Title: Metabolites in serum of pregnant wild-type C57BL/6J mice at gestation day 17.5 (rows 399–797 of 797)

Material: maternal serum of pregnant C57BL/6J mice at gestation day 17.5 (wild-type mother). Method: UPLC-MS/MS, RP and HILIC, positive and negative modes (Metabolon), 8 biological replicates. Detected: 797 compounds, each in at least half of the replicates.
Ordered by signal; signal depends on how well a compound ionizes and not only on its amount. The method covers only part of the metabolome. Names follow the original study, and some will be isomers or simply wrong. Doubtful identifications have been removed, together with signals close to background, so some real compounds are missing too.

rank,metabolite
399,Phosphoenolpyruvic acid
400,N-Formylmethionine
401,2-Butenoylglycine
402,PE P-18:0/18:2 (tentative)
403,Ophthalmic acid
404,MG 22:6
405,Betonicine
406,Allantoic acid
407,Glycolic acid
408,Daidzein sulfate
409,Phenyllactic acid
410,Mevalonolactone
411,LPC 24:0
412,Hydrocinnamic acid
413,Capryloylglycine
414,gamma-Glu-Phe
415,Pimeloylcarnitine or 3-Methyladipoylcarnitine
416,3-Hydroxyoctanoic acid
417,Orotidine
418,CAR 17:0 (tentative)
419,2-Keto-gulonic acid
420,N-Acetylproline
421,Caproic acid
422,4-Methylhexanoylglycine
423,3-(3-Hydroxyphenyl)propionic acid sulfate
424,Glycerophosphoethanolamine
425,2-Hydroxyisocaproic acid
426,2-Keto-3-deoxygluconic acid
427,12-HHTrE
428,CAR 6:0;OH
429,Ursocholic acid
430,gamma-Glu-Glu
431,PC P-16:0/20:4 (tentative)
432,Indole-3-acetic acid
433,N-Formylanthranilic acid
434,Cholesterol sulfate
435,DG 18:1_18:2
436,Maleic acid
437,CAR 10:0;OH
438,Hercynine (tentative)
439,"9,10-DiHOME"
440,PI 18:0_18:2
441,Homocitrulline
442,Phenylpropionylglycine
443,Gluconic acid
444,Enterolactone sulfate
445,CAR 20:1 (tentative)
446,S1P
447,3-Aminoisobutyric acid
448,1-Methylinosine
449,Ile-Hyp (tentative)
450,SM 18:2;O2/23:1 (tentative)
451,SM 38:2;O2 (tentative)
452,Retinol
453,2-Pyrrolidinone
454,CAR 20:2 (tentative)
455,SM 40:3;O2 (tentative)
456,Genistein sulfate (tentative)
457,PC 18:2_18:3 (tentative)
458,Hydroxytrimethyllysine (tentative)
459,3-Hydroxyhexanoic acid
460,Benzoic acid
461,2-Hydroxyphenylacetic acid
462,FA 10:1 (tentative)
463,3-Amino-2-piperidone
464,Cer 38:1;O2 (tentative)
465,SM 18:1;O2/16:0;O (tentative)
466,Butyric acid or Isobutyric acid
467,CAR 8:0;OH
468,SM 37:1;O2 (tentative)
469,LPE P-16:0 (tentative)
470,Octadecanedioic acid
471,LPC P-16:0 (tentative)
472,CAR 22:6 (tentative)
473,N-Glycolylneuraminic acid
474,CAR 15:0 (tentative)
475,Imidazolelactic acid
476,PC P-16:0/18:1 (tentative)
477,SM 36:0;O2 (tentative)
478,2-Aminophenol sulfate
479,N-Acetylisoleucine
480,N-Acetylhistidine
481,Galactosylhydroxylysine
482,FA 22:2
483,3-Methylcrotonylglycine
484,Dimethyl sulfone
485,N-Acetylhomocitrulline
486,Adenine
487,CAR 20:3 (tentative)
488,"2,3-Dihydroxy-5-methylthio-4-pentenoic acid (tentative)"
489,3-Methylhistidine
490,1-Methylhypoxanthine
491,Phenyl glucuronide
492,3-Hydroxypyridine sulfate
493,Anthranilic acid
494,Tauroursodeoxycholic acid
495,Indoleacrylic acid
496,Taurohyodeoxycholic acid
497,N-Acetylneuraminic acid
498,beta-Sitosterol
499,Ascorbic acid 2-sulfate
500,Palmitoylcholine
501,CAR 8:0;DC
502,Argininosuccinic acid
503,Pi-Methylimidazoleacetic acid
504,Methionine sulfone
505,Biliverdin
506,3-Hydroxyisovaleric acid
507,Adipic acid
508,Citraconic acid or Glutaconic acid
509,Cysteine
510,Chenodeoxycholic acid
511,2-Hydroxy-4-(methylthio)butanoic acid
512,Glycitein sulfate
513,Stearoyl ethanolamide
514,LPI 18:2 (tentative)
515,4-Vinylcatechol sulfate
516,MG 20:4
517,Oxindole
518,Oxindole-3-acetic acid
519,O-Sulfotyrosine
520,N-Acetyl-1-methylhistidine (tentative)
521,Oxindolylalanine
522,FA 22:3 (tentative)
523,p-Coumaric acid sulfate
524,Docosahexaenoylcholine
525,Methylguanidine
526,LPI 16:0
527,N-Acetylaspartylglutamic acid
528,CAR 18:1;DC (tentative)
529,Heptanoic acid
530,Sedoheptulose 7-phosphate
531,Decadienedioic acid (tentative)
532,Quinolinic acid
533,Cer 18:0;O2/16:0
534,2-Aminoheptanoic acid
535,MG 18:3
536,Bilirubin (tentative)
537,5-Hydroxyindoleacetic acid
538,7-Methylguanine
539,N6-Acetyllysine
540,S-Methylcysteine sulfoxide
541,Succinylcarnitine
542,2-Hydroxydecanoic acid
543,Tetradecanedioic acid
544,3-Phosphoglyceric acid
545,Phenylpyruvic acid
546,2-Methylcitric acid or Homocitric acid
547,Carboxyethyl-GABA
548,LPG 18:2 (tentative)
549,Isovaleric acid
550,CAR 20:0 (tentative)
551,gamma-Glu-His
552,PC P-16:0/18:2 (tentative)
553,4-Ethylcatechol sulfate
554,SM 18:0;O2/22:0 (tentative)
555,4-Hydroxycinnamic acid
556,N-Acetyl-beta-alanine
557,PI 16:0_18:2
558,gamma-Glu-Trp
559,Cysteinylglycine disulfide (tentative)
560,Chiro-inositol
561,Succinoyltaurine
562,4-Hydroxyphenylpyruvic acid
563,2-(4-Hydroxyphenyl)propionic acid
564,Arabitol or Xylitol
565,3-Hydroxy-2-ethylpropionic acid
566,PC 14:0_20:4 (tentative)
567,Sedoheptulose
568,"N2,N6-Diacetyllysine"
569,LPE P-18:0 (tentative)
570,3-Hydroxyoctanoylglycine
571,2-Methylbutyrylglycine
572,TXB2
573,Cer 18:2;O2/22:0 (tentative)
574,Phe-Hyp (tentative)
575,N-Acetyltyrosine
576,Isocitric lactone
577,CAR 24:0 (tentative)
578,6-Hydroxyindole sulfate
579,PI 18:1_20:4 (tentative)
580,4-Hydroxyhippuric acid
581,3-Methylglutaric acid or 2-Methylglutaric acid
582,"2,3-Dihydroxyisovaleric acid"
583,4-Methylcatechol sulfate
584,Mevalonic acid
585,SM 18:2;O2/18:1 (tentative)
586,Taurochenodeoxycholic acid
587,5-Methylcytidine
588,MG 16:1 (tentative)
589,Glycerophosphoinositol (tentative)
590,PE 18:2_20:4 (tentative)
591,Palmitoylethanolamide
592,3-Methylcytidine
593,Azelaic acid
594,Nicotinamide riboside
595,Linoleoylcholine (tentative)
596,PE P-18:0/18:1
597,cis-Urocanic acid
598,Tiglylcarnitine
599,Pentonic acid (tentative)
600,Indole-3-carboxylic acid
601,PC 18:0_18:0
602,N-Acetylcitrulline
603,Oleoyl ethanolamide
604,DG 18:2_18:3 (tentative)
605,Propionylglycine
606,Ribose
607,4-Hydroxyphenylacetic acid
608,CAR 18:0;DC (tentative)
609,"N2,N5-Diacetylornithine"
610,PE P-16:0/18:1 (tentative)
611,Methyl phosphate
612,N-Linoleoyltaurine (tentative)
613,Glycerophosphoserine (tentative)
614,Guanidoacetic acid
615,"N2,N2-Dimethylguanosine"
616,5-Hydroxyhexanoic acid
617,Spermine
618,2-Hydroxyoctanoic acid
619,Erythritol
620,N-Acetylvaline
621,N-Acetyl-2-aminoadipic acid
622,6-Oxopiperidine-2-carboxylic acid
623,CMP
624,PE 18:2_18:2 (tentative)
625,p-Cresol glucuronide (tentative)
626,FA 22:3
627,LPE P-18:1 (tentative)
628,Stearoylcholine (tentative)
629,Dihydrouracil
630,Xylose
631,PE 16:0_16:0 (tentative)
632,Tetradecadienedioic acid (tentative)
633,N6-Carbamoylthreonyladenosine
634,N-Oleoyl taurine
635,Sphingadienine
636,C-Glycosyltryptophan
637,Cholest-4-en-3-one
638,"N2-Acetyl-N6,N6-dimethyllysine"
639,Cer 18:0;O3/16:0
640,N-Palmitoyltaurine
641,N-Acetylglucosaminylasparagine
642,Gly-Val
643,4-Hydroxyglutamic acid
644,Thiamine
645,3-Methylglutaconic acid
646,Suberic acid
647,N-Acetylpyrraline
648,2-Oxobutanoic acid
649,Ribose 1-phosphate
650,Phenylacetylcarnitine
651,Eicosanedioic acid
652,Cer 40:2;O2 (tentative)
653,2'-O-Methyluridine
654,DG 16:0_18:2 (tentative)
655,gamma-Glutamyl-2-aminobutyric acid
656,trans-2-Hexenoylglycine
657,Thymine
658,SM 39:2;O2 (tentative)
659,Riboflavin
660,CAR 22:5 (tentative)
661,Dihydroferulic acid sulfate
662,LPG 18:0
663,Phenylacetyltaurine
664,Adenosine
665,Ribitol
666,Cer 18:2;O2/16:0 (tentative)
667,LPG 16:0 (tentative)
668,N4-Acetylcytidine
669,2-Methoxyhydroquinone sulfate
670,Murideoxycholic acid
671,Dihydroorotic acid
672,MG 14:0
673,Dodecanedioic acid
674,Carbamoylaspartic acid
675,Vanilloylglycine
676,2-Hydroxydecanedioic acid
677,N-Acetylmethionine sulfoxide
678,gamma-Glu-Tyr
679,Maltotetraose
680,4-Vinylguaiacol glucuronide
681,Pyrraline
682,Quinic acid
683,Indoxyl glucuronide
684,SM 43:1;O2 (tentative)
685,Heptanoylglycine
686,Sebacic acid
687,3-Hydroxysebacic acid
688,5-Methyluridine
689,1-Methylhistidine
690,Lanthionine
691,PE P-16:0/18:2 (tentative)
692,Dihydroxyacetone phosphate
693,N-Stearoyltaurine
694,4-Vinylguaiacol sulfate
695,Daidzein
696,Xanthurenic acid
697,2-Amino-p-cresol sulfate
698,3-Methoxytyrosine
699,CAR 9:0
700,Homovanillic acid sulfate
701,S-Methylcysteine
702,Indolepropionylglycine
703,2-Furoylglycine
704,3-Oxocholic acid
705,Pyridoxamine
706,Indoleacetylcarnitine (tentative)
707,HexCer 18:1;O2/23:1 or HexCer 17:1;O2/24:1 (tentative)
708,FAD
709,Arabinose
710,DG 16:0_20:4 (tentative)
711,Dehydroascorbic acid
712,Oleoylcholine
713,N-Acetyl-S-(3-hydroxypropyl)cysteine
714,3-Hydroxy-2-methylpyridine sulfate
715,Heptadecanedioic acid
716,Valeric acid
717,3-Hydroxysuberic acid
718,LPA 18:2 (tentative)
719,N2-Acetyllysine
720,CMPF
721,SM 38:0;O2 (tentative)
722,MG 20:3
723,N-Acetyl-3-methylhistidine (tentative)
724,Guaiacol sulfate
725,Docosanedioic acid
726,Hydroquinone sulfate
727,S-Methylglutathione
728,Gentisic acid
729,DG 18:0_20:4 (tentative)
730,CAR 22:4 (tentative)
731,m-Coumaric acid sulfate
732,Desaminotyrosine
733,3-(3-Hydroxyphenyl)propanoic acid
734,Nonadecanedioic acid
735,SM 32:2;O2 (tentative)
736,LPA 20:4
737,S-Adenosylhomocysteine
738,2-Aminooctanoic acid
739,Dihydrobiopterin
740,Cysteinesulfinic acid
741,Linoleoyl ethanolamide
742,Maltol sulfate
743,Biopterin
744,Hexanoyltaurine
745,FA 20:1;DC (tentative)
746,CAR 22:0 (tentative)
747,4-Acetylcatechol sulfate
748,3-Hydroxyphenylacetic acid sulfate
749,Daidzein 7-O-glucuronide
750,4-Acetylphenol sulfate
751,1-Methyl-5-imidazolelactic acid
752,Anandamide
753,Phenylacetylglutamine
754,Guanidinosuccinic acid
755,3-(3-Amino-3-carboxypropyl)uridine (tentative)
756,5-Methyl-2'-deoxycytidine
757,Cinnamic acid
758,"2,3-Dihydroxy-2-methylbutanoic acid"
759,MG 22:6 (tentative)
760,4-Allylpyrocatechol sulfate
761,3-Methyladipic acid
762,Cer 35:1;O2 (tentative)
763,Pimelic acid
764,2'-CMP or 3'-CMP
765,Picolinoylglycine
766,3-Methoxycatechol sulfate
767,SM 38:3;O2 (tentative)
768,N-Acetylglucosamine 6-phosphate
769,Phenylacetic acid
770,Ribulose or Xylulose
771,LacCer 18:1;O2/16:0
772,Ascorbic acid
773,N-Acetylhistamine
774,2-Hydroxybehenic acid
775,2-Hydroxyeicosanoic acid (tentative)
776,CAR 24:1 (tentative)
777,FA 12:1;DC (tentative)
778,Salicyluric acid
779,Dihydrothymine
780,PI 16:0_18:1 (tentative)
781,Genistein glucuronide (tentative)
782,Gly-Leu
783,Androsterone sulfate
784,Retinal
785,HexCer 18:2;O2/23:0 (tentative)
786,N-Acetylcarnosine
787,Undecanedioic acid
788,Dopamine 3-O-sulfate
789,alpha-CEHC
790,Glycocholic acid
791,Vanillactic acid
792,N-Acetylglucosamine 1-phosphate
793,Cer 32:1;O2 (tentative)
794,4-Allylphenol sulfate
795,Catechol glucuronide
796,3-Acetylphenol sulfate
797,FMN